**Aged versus young mouse kidney lipids after ischaemia-reperfusion injury, negative-ion LC-MS/MS**

Kidneys from 12-month-old and 8-week-old male C57BL/6J mice were both collected 45 days after 45-minute clamping of one renal pedicle. Only the aged kidneys go on to form tertiary lymphoid tissues and sustain chronic inflammation after this injury. Lipids were measured by reverse-phase LC-MS/MS in negative ion mode.

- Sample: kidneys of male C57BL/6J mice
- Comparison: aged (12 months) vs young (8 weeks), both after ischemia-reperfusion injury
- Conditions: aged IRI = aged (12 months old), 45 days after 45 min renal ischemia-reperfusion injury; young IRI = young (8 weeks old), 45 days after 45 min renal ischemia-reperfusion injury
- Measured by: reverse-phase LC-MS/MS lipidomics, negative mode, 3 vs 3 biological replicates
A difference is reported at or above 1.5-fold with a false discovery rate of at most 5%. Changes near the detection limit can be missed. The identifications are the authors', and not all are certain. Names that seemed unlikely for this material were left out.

Of 207 compounds compared, 16 were higher and 20 lower in “aged IRI” than in “young IRI”.

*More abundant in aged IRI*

| compound | fold |
| --- | --- |
| Taurocholic acid | 2.6× |
| HexCer 18:1;O2/24:1 | 2.4× |
| PC O-16:0/16:1 | 2.4× |
| Hex3Cer 34:1;O2 | 2.3× |
| HexCer 18:1;O2/18:0 | 2.1× |
| PC 16:0_16:1 | 1.9× |
| PC O-16:0/16:0 | 1.9× |
| HexCer 18:1;O2/16:0 | 1.8× |
| PC O-18:0/20:4 | 1.7× |
| BMP 44:12 or PG 22:6_22:6 | 1.7× |
| PS 18:0_18:1 | 1.7× |
| PC O-18:1/18:1 | 1.7× |
| BMP 42:10 or PG 20:4_22:6 | 1.6× |
| PE O-18:2/22:5 | 1.5× |
| PI 18:0_22:4 | 1.5× |
| HexCer 18:1;O2/23:0 | 1.5× |

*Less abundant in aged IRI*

| metabolite | fold |
| --- | --- |
| PI 16:0_22:6 | 2.2× |
| Hex2Cer 34:1;O2 | 2× |
| PS 16:0_22:6 | 2× |
| PG 16:0_22:6 | 1.9× |
| PS 16:0_20:4 | 1.9× |
| PI 38:7 | 1.9× |
| SHexCer 18:1;O2/16:0 | 1.9× |
| PI 34:3 | 1.8× |
| SM 40:0;O2 | 1.8× |
| PE 17:0_20:4 | 1.7× |
| PG 16:0_18:2 | 1.7× |
| PC 18:0_22:6 | 1.7× |
| Hex2Cer 42:1;O2 | 1.7× |
| PE 17:0_22:6 | 1.7× |
| PE 17:0_18:2 | 1.6× |
| PI 18:0_22:6 | 1.6× |
| PE 18:1_20:4 | 1.6× |
| PE 16:0_20:4 | 1.5× |
| PI 16:0_20:3 | 1.5× |
| PE 18:2_18:2 | 1.5× |

Many of these species move the same way with injury at both ages, so this comparison largely captures the stronger injury response of older kidneys, not a difference present before injury. Hexosylceramides and several ether-linked PCs are higher in aged injured kidneys. Most phospholipids with 22:6 chains and Hex2Cer species are lower, though two BMP/PG species carrying 22:6 are higher.